**Phe-Arg**

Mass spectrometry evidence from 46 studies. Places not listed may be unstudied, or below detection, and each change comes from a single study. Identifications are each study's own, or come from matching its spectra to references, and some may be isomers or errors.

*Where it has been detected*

- feces (Mus musculus): 7 studies
- saliva (Homo sapiens): 2 studies
- feces (Homo sapiens): 2 studies
- colon contents (Mus musculus): 2 studies
- intestinal contents (Acrossocheilus fasciatus): 1 study
- cultured cells (Aeromonas veronii): 1 study
- polyp (Aurelia coerulea): 1 study
- polyp (Aurelia coerulea with Bacillus paramycoides): 1 study
- fruiting body (Auricularia heimuer): 1 study
- midgut (Bombyx mori): 1 study
- whole larva (Bombyx mori): 1 study
- jejunal contents (Bos taurus): 1 study
- semen (Capra hircus): 1 study
- seed (Chenopodium formosanum): 1 study
- seed (Chenopodium quinoa): 1 study
- cultured cells (Chlorella): 1 study
- liver (Eleutheronema tetradactylum): 1 study
- cecal contents (Gallus gallus): 1 study
- cecum (Gallus gallus): 1 study
- jejunal contents (Gallus gallus): 1 study
- liver (Homo sapiens): 1 study
- stomach (Homo sapiens): 1 study
- biliary organoids (Homo sapiens): 1 study
- hepatopancreas (Macrobrachium rosenbergii): 1 study
- MPC-5 cells (Mus musculus): 1 study
- tumor-associated macrophages (Mus musculus): 1 study
- feces (Mus musculus with Saccharomyces boulardii): 1 study
- liver (Mus musculus): 1 study
- intestine (Mus musculus): 1 study
- colon (Mus musculus): 1 study
- cecal contents (Mus musculus): 1 study
- gut contents (Mus musculus): 1 study
- stomach (Mus musculus): 1 study
- feces (Ovis aries): 1 study
- gill (Penaeus vannamei): 1 study
- pod (Phaseolus vulgaris): 1 study
- intestine (Seriola dumerili): 1 study
- cultured cells (Staphylococcus aureus): 1 study

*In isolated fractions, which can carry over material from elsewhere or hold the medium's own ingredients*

- cultured cells, culture medium (Enterococcus faecium): 1 study
- cultured cells, culture medium (Streptomyces sp. HU2014): 1 study

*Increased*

- high-fat diet vs control diet [feces of mice]: 2.3x (n=3)
- co-culture with Bacillus SG15 vs seawater, 32 days [polyps of the moon jellyfish Aurelia coerulea]: 3.8x (n=6)

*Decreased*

- Sphingomonas paucimobilis-conditioned vs uninoculated LB medium [LB broth culture supernatant for Sphingomonas paucimobilis]: 3.6x (n=3)
- cefaclor exposure vs no antibiotic [feces of male C57BL/6J mice]: 2.9x (n=10)
- Hypsizygus marmoreus vs none, both on a high-fat diet [feces of mice]: 2.8x (n=5)